## TG 16:1_36:4

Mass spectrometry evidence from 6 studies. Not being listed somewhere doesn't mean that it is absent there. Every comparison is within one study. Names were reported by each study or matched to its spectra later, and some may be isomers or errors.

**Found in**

- 786-O xenograft tumor (Homo sapiens with Mus musculus)	1 study
- blood serum (Homo sapiens)	1 study
- blood plasma (Homo sapiens)	1 study
- breast cancer cell lines (Homo sapiens)	1 study
- EO771 cells (Mus musculus)	1 study
- blubber (Tursiops truncatus)	1 study

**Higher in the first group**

- palmitoleic acid (5 µM, 2 days) vs DMSO [mouse EO771 breast cancer cells]: 56× (n=3)